# Kidney lipid changes in female mice fed a high-fat diet compared with standard chow (negative ion mode)

Kidneys of 8-month-old female C57BL/6J mice fed a high-fat diet (HFD-32) for about four weeks were compared with kidneys of mice kept on standard chow (CE-2). The study examined whether diet-induced lipid deposition, in particular of cholesteryl esters, promotes chronic inflammation and tertiary lymphoid tissue formation in injured kidneys. Lipids were profiled by untargeted reverse-phase LC-MS/MS in negative ion mode.

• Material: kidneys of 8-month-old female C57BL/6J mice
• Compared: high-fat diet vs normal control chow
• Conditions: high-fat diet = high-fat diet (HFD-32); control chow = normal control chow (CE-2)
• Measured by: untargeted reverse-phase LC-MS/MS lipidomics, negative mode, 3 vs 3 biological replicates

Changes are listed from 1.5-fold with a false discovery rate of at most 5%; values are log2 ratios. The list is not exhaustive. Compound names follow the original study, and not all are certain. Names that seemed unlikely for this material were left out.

Of 159 compounds compared, 16 were higher and 24 lower in “high-fat diet” than in “control chow”.

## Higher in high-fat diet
• BMP 18:1_18:1 | +2.8, 3/3 agree
• BMP 18:1_20:4 | +2.5, 3/3 agree
• BMP 18:1_18:2 | +2.1, 3/3 agree
• BMP 18:1_22:6 | +1.3, 3/3 agree
• PC 18:0_22:5 | +1.2, 3/3 agree
• PC 18:1_18:1 | +1.2, 3/3 agree
• PE O-18:1_22:5 | +1.0, 3/3 agree
• PG 16:0_16:0 | +0.9, 3/3 agree
• PE O-20:1_22:4 | +0.8, 3/3 agree
• PC 18:1_20:4 | +0.8, 3/3 agree
• PI 18:0_18:1 | +0.7, 3/3 agree
• PE 18:0_22:4 | +0.7, 3/3 agree
• BMP 18:2_18:2 | +0.7, 3/3 agree
• PE 18:1_18:1 | +0.7, 3/3 agree
• PG 18:0_20:4 | +0.7, 3/3 agree
• PG 16:0_16:1 | +0.6, 3/3 agree

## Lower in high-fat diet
• PC 16:0_20:5 | -2.9, 3/3 agree
• LPC 20:5 | -2.8, 3/3 agree
• PC 18:2_18:2 | -1.4, 3/3 agree
• PE 16:0_18:2 | -1.3, 3/3 agree
• PS 16:0_18:2 | -1.3, 3/3 agree
• PI 18:0_20:3 | -1.3, 3/3 agree
• FA 20:5 | -1.3, 3/3 agree
• PE 18:0_18:2 | -1.1, 3/3 agree
• PC 16:0_20:3 | -1.1, 3/3 agree
• PC 18:0_20:3 | -1.1, 3/3 agree
• PE 18:0_22:5 | -1.0, 3/3 agree
• PE 18:0_20:3 | -1.0, 3/3 agree
• PI 18:0_18:2 | -1.0, 3/3 agree
• PC 18:0_18:2 | -1.0, 3/3 agree
• LPC 18:2 | -1.0, 3/3 agree
• PC 16:0_18:2 | -0.9, 3/3 agree
• PC 16:1_18:2 | -0.9, 3/3 agree
• LPE 18:2 | -0.8, 3/3 agree
• FA 22:5 | -0.8, 3/3 agree
• PS 18:0_22:5 | -0.8, 3/3 agree
• PS 18:0_18:2 | -0.8, 3/3 agree
• FA 20:3 | -0.7, 3/3 agree
• LPI 18:2 | -0.7, 3/3 agree
• PE O-18:3_22:6 | -0.6, 3/3 agree

Bis(monoacylglycero)phosphate species, which are lipids of late endosomes and lysosomes, are among the largest rises on the high-fat diet, BMP 18:1_18:1 by about 7-fold. Species with eicosapentaenoate fall: PC 16:0_20:5 and LPC 20:5 about 7-fold and FA 20:5 2.5-fold. Many phospholipids carrying linoleate (18:2) or 20:3 fall about 2-fold. These falls probably mirror the different fatty acid composition of the two diets.